3beta-Hydroxy-5-cholenoic acid

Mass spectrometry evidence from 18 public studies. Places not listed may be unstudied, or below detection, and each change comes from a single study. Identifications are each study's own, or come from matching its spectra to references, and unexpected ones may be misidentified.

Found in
• blood plasma (Homo sapiens) [9 studies]
• blood serum (Homo sapiens) [4 studies]
• feces (Homo sapiens) [3 studies]
• cecal contents (Mus musculus) [2 studies]
• feces (Mus musculus) [1 study]
• cecal content (Rattus norvegicus) [1 study]

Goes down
• ultra-processed diet vs unprocessed diet (2 weeks each, crossover), in fasting blood plasma of adults in an inpatient feeding trial: 1.6-fold (n=20)
• antibiotic treatment vs untreated, in feces of female C57BL/6J mice: quantified only in control (n=8)